Title: 5-Hydroxypentanoic acid

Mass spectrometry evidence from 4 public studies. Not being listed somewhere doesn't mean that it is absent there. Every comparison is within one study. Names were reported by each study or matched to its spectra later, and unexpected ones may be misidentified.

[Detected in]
• feces (Mus musculus) — 2 studies
• urine (Homo sapiens) — 1 study
• colon contents (Mus musculus) — 1 study